# Arabidopsis thaliana leaf metabolome of ino80 mutant and wild-type plants 12 h after Botrytis cinerea infection (negative ion mode)

Botrytis cinerea is a necrotrophic fungal pathogen that triggers host cell death and causes grey mould on many crops. INO80 encodes the catalytic subunit of a chromatin-remodelling complex, and its loss makes Arabidopsis less susceptible to this fungus. Leaves of ino80 mutant and wild-type plants were sampled 12 h after spore inoculation and profiled by untargeted reverse-phase LC-MS/MS in negative ion mode.

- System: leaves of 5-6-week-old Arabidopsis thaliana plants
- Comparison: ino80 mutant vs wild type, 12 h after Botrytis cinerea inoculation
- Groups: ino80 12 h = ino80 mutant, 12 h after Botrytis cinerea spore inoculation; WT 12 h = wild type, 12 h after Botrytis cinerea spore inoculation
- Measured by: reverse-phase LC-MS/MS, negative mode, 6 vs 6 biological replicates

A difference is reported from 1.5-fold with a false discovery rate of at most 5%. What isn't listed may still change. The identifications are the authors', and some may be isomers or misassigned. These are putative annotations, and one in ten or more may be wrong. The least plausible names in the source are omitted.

Of 38 compounds tested, 15 were higher and 2 lower in “ino80 12 h” than in “WT 12 h”.

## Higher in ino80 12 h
- Uric acid — 9.5-fold, 6/6 agree
- LPE 18:3 — 2.6-fold, 6/6 agree
- 13-HOTrE — 2.5-fold, 6/6 agree
- 4-Methoxyglucobrassicin — 2.4-fold, 6/6 agree
- Caffeic acid — 2.2-fold, 6/6 agree
- MGMG 16:3 — 2.1-fold, 6/6 agree
- 4-Hydroxybenzoic acid glucoside — 2.1-fold, 6/6 agree
- Indole-3-carbonyl glucoside — 1.7-fold, 6/6 agree
- Leu-Leu — 1.7-fold, 6/6 agree
- 12-Sulfooxy-9,10-dihydrojasmonic acid — 1.7-fold, 6/6 agree
- Ser-Phe — 1.6-fold, 6/6 agree
- N-Acetylglutamic acid — 1.6-fold, 6/6 agree
- 1-O-Sinapoyl-beta-D-glucose — 1.5-fold, 6/6 agree
- Fucose — 1.5-fold, 6/6 agree
- Phe-Ile — 1.5-fold, 6/6 agree

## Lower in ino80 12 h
- Malic acid — 2.2-fold, 6/6 agree
- 11-Hydroxyjasmonic acid glucoside — 1.8-fold, 6/6 agree

Uric acid is the largest difference, about 9.5-fold higher in the mutant. Lipid turnover products rich in trienoic acyl chains are also higher, namely LPE 18:3, MGMG 16:3 and the oxylipin 13-HOTrE, while malic acid and a hydroxyjasmonic acid glucoside are lower. Part of this pattern is already seen in mutant leaves sampled at the moment of inoculation, so it is not purely an infection response.